MG 18:2

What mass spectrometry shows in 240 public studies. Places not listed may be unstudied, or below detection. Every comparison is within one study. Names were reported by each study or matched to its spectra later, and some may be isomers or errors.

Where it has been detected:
feces (Mus musculus) [22 studies]
feces (Homo sapiens) [19 studies]
blood plasma (Homo sapiens) [16 studies]
blood serum (Homo sapiens) [16 studies]
blood serum (Mus musculus) [15 studies]
liver (Mus musculus) [9 studies]
colon contents (Mus musculus) [8 studies]
cecal contents (Mus musculus) [6 studies]
blood serum (Rattus norvegicus) [4 studies]
cecal contents (Gallus gallus) [3 studies]
breast milk (Homo sapiens) [3 studies]
intestinal contents (Mus musculus) [3 studies]
colon (Mus musculus) [3 studies]
heart (Mus musculus) [3 studies]
head (Drosophila melanogaster) [2 studies]
A549 cells (Homo sapiens) [2 studies]
lung (Mus musculus) [2 studies]
gastrocnemius muscle (Mus musculus) [2 studies]
blood plasma (Mus musculus) [2 studies]
quadriceps muscle (Mus musculus) [2 studies]
brain (Mus musculus) [2 studies]
grain (Oryza sativa) [2 studies]
cecal contents (Rattus norvegicus) [2 studies]
feces (Rattus norvegicus) [2 studies]
blood serum (Sus scrofa) [2 studies]
coral fragment (Acropora digitifera) [1 study]
salivary gland (Aedes aegypti) [1 study]
seed (Amaranthus caudatus) [1 study]
seed (Amaranthus cruentus) [1 study]
seed (Amaranthus hypochondriacus) [1 study]
liver (Aquarana catesbeiana) [1 study]
shoot (Arabidopsis thaliana) [1 study]
seed (Arabidopsis thaliana) [1 study]
whole plant (Arabidopsis thaliana) [1 study]
leaf (Arabidopsis thaliana) [1 study]
leaf (Arachis hypogaea) [1 study]
fruiting body (Auricularia heimuer) [1 study]
leaf (Avena sativa) [1 study]
taproot (Beta vulgaris) [1 study]
jejunum (Bos grunniens) [1 study]
jejunum (Bos grunniens with Escherichia coli) [1 study]
jejunum (Bos grunniens with Escherichia coli with Pediococcus pentosaceus) [1 study]
blood plasma (Bos taurus) [1 study]
leaf (Camellia lanceoleosa) [1 study]
root (Camellia lanceoleosa) [1 study]
stem (Camellia lanceoleosa) [1 study]
flower (Camellia lanceoleosa) [1 study]
seed coat (Camellia lanceoleosa) [1 study]
seed kernel (Camellia lanceoleosa) [1 study]
leaf (Camellia sinensis) [1 study]
skeletal muscle (Capra hircus) [1 study]
liver (Capra hircus) [1 study]
rectal contents (Capra hircus) [1 study]
blood serum (Capra hircus) [1 study]
uterus (Capra hircus) [1 study]
pericarp (Capsicum annuum) [1 study]
seed (Capsicum annuum) [1 study]
placenta (Capsicum annuum) [1 study]
calyx (Capsicum annuum) [1 study]
fruit stalk (Capsicum annuum) [1 study]
shoot apical meristem (Carica papaya) [1 study]
feces (Cervus elaphus) [1 study]
antler tip mesenchyme (Cervus nippon) [1 study]
leaf (Chimonobambusa quadrangularis) [1 study]
cultured cells (Chlorella) [1 study]
fruit pith (Citrus reticulata) [1 study]
pistil (Clematis) [1 study]
visceral mass (Corbicula fluminea) [1 study]
hindgut (Cyprinus carpio) [1 study]
hindgut (Cyprinus carpio with Aeromonas hydrophila) [1 study]
bulbil (Dioscorea polystachya) [1 study]
whole body (Drosophila melanogaster) [1 study]
feces (Felis catus) [1 study]
root (Fragaria x ananassa) [1 study]
jejunal contents (Gallus gallus) [1 study]
subcutaneous adipose tissue (Gallus gallus domesticus) [1 study]
HONE-1 cells (Homo sapiens) [1 study]
HL-60 cells (Homo sapiens) [1 study]
HEK293T cells (Homo sapiens) [1 study]
colostrum (Homo sapiens) [1 study]
stomach (Homo sapiens) [1 study]
diabetic foot ulcer (Homo sapiens with Staphylococcus aureus) [1 study]
monocytes (Homo sapiens) [1 study]
adipose tissue (Homo sapiens) [1 study]
A549 cells (Homo sapiens with Alphainfluenzavirus influenzae) [1 study]
bronchial epithelial lining fluid (Homo sapiens) [1 study]
nasal lavage fluid (Homo sapiens) [1 study]
sputum (Homo sapiens) [1 study]
Ramos cells (Homo sapiens) [1 study]
PC-3M cells (Homo sapiens) [1 study]
skin (Homo sapiens) [1 study]
patient-derived xenograft tumor (Homo sapiens with Mus musculus) [1 study]
breast tumor (Homo sapiens) [1 study]
meconium (Homo sapiens) [1 study]
glioblastoma xenograft (Homo sapiens with Mus musculus) [1 study]
pancreas (Homo sapiens) [1 study]
Panc 10.05 cells (Homo sapiens) [1 study]
forewing (Lycorma delicatula) [1 study]
hepatopancreas (Macrobrachium rosenbergii) [1 study]
root (Medicago sativa) [1 study]
seed (Medicago truncatula) [1 study]
intestinal contents (Micropterus salmoides) [1 study]
duodenal contents (Mus musculus) [1 study]
jejunal contents (Mus musculus) [1 study]
ileal contents (Mus musculus) [1 study]
enthesis interstitial fluid (Mus musculus) [1 study]
tumor-associated macrophages (Mus musculus) [1 study]
heart left ventricle (Mus musculus) [1 study]
hepatocellular carcinoma (Mus musculus) [1 study]
feces (Mus musculus with Limosilactobacillus fermentum) [1 study]
4T1 tumor (Mus musculus) [1 study]
skin (Mus musculus) [1 study]
MSIE cells (Mus musculus) [1 study]
feces (Mus musculus with Saccharomyces boulardii) [1 study]
milk (Mus musculus) [1 study]
colonic contents (Mus musculus) [1 study]
gut contents (Mus musculus) [1 study]
intestinal contents (Mus musculus with Escherichia coli) [1 study]
epididymal white adipose tissue (Mus musculus) [1 study]
skeletal muscle (Mus musculus) [1 study]
visceral white adipose tissue (Mus musculus) [1 study]
embryonic stem cells (Mus musculus) [1 study]
prostate (Mus musculus) [1 study]
placenta (Mus musculus) [1 study]
fetal serum (Mus musculus) [1 study]
cerebral cortex (Mus musculus) [1 study]
brown adipose tissue (Mus musculus) [1 study]
embryonic fibroblasts (Mus musculus) [1 study]
striatum (Mus musculus) [1 study]
colon contents (Mus musculus with Trichinella spiralis) [1 study]
leaf (Nicotiana benthamiana) [1 study]
seed (Oryza sativa) [1 study]
root (Paeonia lactiflora) [1 study]
pod (Phaseolus vulgaris) [1 study]
leaf (Piper sarmentosum) [1 study]
flower (Piper sarmentosum) [1 study]
fruit (Piper sarmentosum) [1 study]
root (Piper sarmentosum) [1 study]
stem (Piper sarmentosum) [1 study]
leaf (Populus deltoides) [1 study]
phloem (Populus deltoides) [1 study]
esophagus (Rattus norvegicus) [1 study]
midgut (Sesamia inferens) [1 study]
fruit (Solanum lycopersicum) [1 study]
leaf (Solanum lycopersicum) [1 study]
leaf (Solanum tuberosum) [1 study]
leaf (Solanum tuberosum with Phytophthora infestans) [1 study]
tuber (Solanum tuberosum) [1 study]
oocytes (Sus scrofa) [1 study]
colon contents (Sus scrofa) [1 study]
milk (Sus scrofa) [1 study]
heart (Sus scrofa) [1 study]
liver (Sus scrofa) [1 study]
feces (Taeniopygia guttata) [1 study]
larva (Tenebrio molitor) [1 study]
larva (Thitarodes xiaojinensis) [1 study]
larva (Thitarodes xiaojinensis with Ophiocordyceps sinensis) [1 study]
fruiting body (Tremella fuciformis) [1 study]
cane (Vitis vinifera) [1 study]
pasture forage (microbial community) [1 study]
supragingival dental plaque (microbial community with Homo sapiens) [1 study]
stinky tofu brine (microbial community with Glycine max) [1 study]

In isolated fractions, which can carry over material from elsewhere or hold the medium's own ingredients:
flower, culture medium (Dendrobium officinale) [1 study]
fruit, extracellular vesicles (Hippophae rhamnoides) [1 study]
Huh7 cells, Golgi apparatus (Homo sapiens) [1 study]

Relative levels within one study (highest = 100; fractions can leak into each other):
Capsicum annuum: fruit stalk 100, calyx 76, pericarp 49, placenta 36, down to seed 32
Camellia lanceoleosa: stem 100, root 76, flower 37, seed kernel 32, down to leaf 19

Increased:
human EDTA blood plasma from adults in HLA-identical sibling stem cell transplant pairs; transplant recipients without GVHD (day 90) vs healthy sibling donors: 2.2-fold (n=30)
human EDTA blood plasma from adults in HLA-identical sibling stem cell transplant pairs; transplant recipients at acute GVHD onset vs healthy sibling donors: 3.4-fold (n=26)
duodenal contents of male C57BL/6 mice; 30% alcohol (8 weeks) vs no alcohol: 3.4-fold (n=6)
groats of field-grown oat (Avena sativa) cultivars Balado, Gerald, Mascani and Tardis; 280 vs 0 kg N/ha applied nitrogen, ADAS Rosemaund 2015: 1.6-fold (n=11)
groats of field-grown oat (Avena sativa) cultivars Balado, Gerald, Mascani and Tardis; 200 vs 0 kg N/ha applied nitrogen, Lydbury North 2014: 2-fold (n=12)
mature unmilled grains of Asian rice (Oryza sativa) varieties; black rice varieties vs red rice varieties: 19-fold (n=24)
liver of young male C57BL/6J mice; modified 30% cellulose fiber diet vs regular diet: 1.7-fold (n=5)
immortalized mouse small intestinal epithelial (MSIE) cells; 2 mM butyrate (2 days) vs untreated: 3.2-fold (n=4)
human PC-3M prostate cancer cells; KMT9α siRNA knockdown vs control siRNA (72 h): 3-fold (n=6)
dorsolateral prostate lobes of 24-week-old FVB mice; high-fat diet vs control diet, both wild type: 3.1-fold (n=6)
developing grains of field-grown Oryza sativa; 10 vs 7 days after flowering, cultivar 9311: 2.9-fold (n=4)
developing grains of field-grown Oryza sativa; 10 vs 7 days after flowering, cultivar Nongken 58: 3.1-fold (n=4)
shoots of 14-day-old Arabidopsis thaliana seedlings grown in vitro; ire1a ire1b double mutant vs wild type, both on 30 ng/ml tunicamycin: 1.9-fold (n=6)
skin biopsies from the lower leg of older human adults; acute wound edge day 7 vs unwounded skin: 1.8-fold (n=13)
skin biopsies from the lower leg of older human adults; chronic venous ulcer edge vs unwounded skin: 3.4-fold (n=9)

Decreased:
blood serum of BALB/c mice; co-housed with pet store mice (4 weeks) vs specific pathogen-free, BALB/c: 1.7-fold (n=6)
blood serum of adult male C57BL/6J mice; high-fat diet vs standard diet, wild type: 3.5-fold (n=4)
blood serum of adult male C57BL/6J mice; high-fat diet vs standard diet, NQO1 transgenic: 3.5-fold (n=5)
blood serum of 87-week-old female C57BL/6J mice; calorie restriction (fasted overnight) vs ad libitum feeding (not fasted): 2-fold (n=8)
colon tissue of male C57BL/6 mice; DSS-induced colitis vs healthy control: 3.5-fold (n=6)
colonic contents of male C57BL/6J mice; non-fermented celery juice (4 weeks) vs untreated, both diabetic: 5.9-fold (n=7)
feces of male C57BL/6N mice; 1% mucin in drinking water (1 month) vs normal water: 1.6-fold (n=5)
feces of mice; DSS-induced colitis vs healthy: 11-fold (n=9)
feces of mice; high-fat diet vs control diet: 2.7-fold (n=3)
mature unmilled grains of Asian rice (Oryza sativa) varieties; red rice varieties vs brown rice varieties: 45-fold (n=4)
pancreatic tissue from patients with pancreatic ductal adenocarcinoma; PDAC tumor vs non-tumor pancreatic tissue: 11-fold (n=33)
developing grains of field-grown Oryza sativa; 28 vs 14 days after flowering, cultivar 9311: 2-fold (n=4)
developing grains of field-grown Oryza sativa; 14 vs 10 days after flowering, cultivar Nongken 58: 1.5-fold (n=4)
developing grains of field-grown Oryza sativa; 28 vs 14 days after flowering, cultivar Nongken 58: 2.9-fold (n=4)
shoots of 14-day-old Arabidopsis thaliana seedlings grown in vitro; 100 ng/ml tunicamycin vs 0.01% DMSO mock, ire1a ire1b double mutant: 1.6-fold (n=6)
Changsha stinky tofu fermentation brine; 15 days vs 0 days of fermentation: 2.6-fold (n=6)
taproots of greenhouse-grown sugarbeet (Beta vulgaris) plants; storage at 12 °C vs 5 °C, both for 40 d: 2.2-fold (n=6)

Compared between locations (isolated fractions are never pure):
Mus musculus; colonic vs duodenal contents, control mice: 3.5-fold lower (n=6)
Camellia lanceoleosa; flower vs leaf: 2.1-fold higher (n=3)
Camellia lanceoleosa; root vs leaf: 4.1-fold higher (n=3)
Camellia lanceoleosa; stem vs leaf: 5.3-fold higher (n=3)